# Nicotinuric acid

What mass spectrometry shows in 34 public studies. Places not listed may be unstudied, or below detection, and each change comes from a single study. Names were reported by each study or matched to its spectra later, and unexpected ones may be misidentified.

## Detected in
blood serum (Homo sapiens) | 8 studies
blood serum (Mus musculus) | 6 studies
blood plasma (Homo sapiens) | 3 studies
urine (Homo sapiens) | 3 studies
blood plasma (Bos taurus) | 2 studies
feces (Mus musculus) | 2 studies
blood serum (Bos taurus) | 1 study
blood serum (Capra hircus) | 1 study
cecal contents (Gallus gallus) | 1 study
feces (Homo sapiens) | 1 study
colonic contents (Ovis aries) | 1 study
blood serum (Rattus norvegicus) | 1 study
feces (Rhinolophus ferrumequinum) | 1 study
blood plasma (Sus scrofa) | 1 study

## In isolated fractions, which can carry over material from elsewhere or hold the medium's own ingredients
urine, extracellular vesicles (Homo sapiens) | 1 study
gastric cancer organoids, culture medium (Homo sapiens) | 1 study

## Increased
serum of adult COVID-19 patients without major comorbidities; fatal vs asymptomatic COVID-19: 4.1x (n=16)

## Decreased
human blood serum; liver cirrhosis vs healthy: 1.8x (n=26)